Fecal short-chain and medium-chain fatty acids in people with acute kidney injury versus healthy controls

Stool was collected from patients with acute kidney injury on a nephrology ward and from healthy people attending routine health check-ups. Short- and medium-chain fatty acids were quantified by targeted GC-MS. Short-chain fatty acids such as acetate, propionate and butyrate are produced by gut bacteria that ferment dietary fibre, and butyrate is a main energy source for colon cells.

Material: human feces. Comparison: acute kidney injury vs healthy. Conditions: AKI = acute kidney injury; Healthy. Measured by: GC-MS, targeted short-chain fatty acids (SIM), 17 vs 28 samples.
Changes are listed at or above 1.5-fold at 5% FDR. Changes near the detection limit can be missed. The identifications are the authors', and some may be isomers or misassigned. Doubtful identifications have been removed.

Of 10 compounds compared, none was higher and 3 lower in “AKI” than in “Healthy”.

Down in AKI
Butyric acid [6.1x, 16/17 agree, q=2e-07]
Valeric acid [2.8x, 13/17 agree, q=0.008]
Propionic acid [2.1x, 14/17 agree, q=0.0006]

Butyrate showed the largest drop in patients, with smaller falls in valerate and propionate, all products of anaerobic gut bacteria. Patients were recruited in hospital and controls from health check-ups, so differences in diet, medication such as antibiotics, and illness may contribute along with kidney injury itself.